Title: N2-Succinylarginine

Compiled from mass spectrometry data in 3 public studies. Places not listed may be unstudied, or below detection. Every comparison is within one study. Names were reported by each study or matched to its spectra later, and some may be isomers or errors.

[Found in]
cultured cells (Escherichia coli) — 2 studies
cultured cells (Klebsiella pneumoniae) — 1 study

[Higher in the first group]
fumarate vs glucose as carbon source, in Escherichia coli K-12 cells grown in shake flasks: 12x (n=3)
succinate vs glucose as carbon source, in Escherichia coli K-12 cells grown in shake flasks: 7.8x (n=3)
stationary phase (1 d) vs exponential phase, on glucose, in Escherichia coli K-12 cells grown in shake flasks: 250x (n=3)
stationary phase (3 d) vs exponential phase, on glucose, in Escherichia coli K-12 cells grown in shake flasks: 45x (n=3)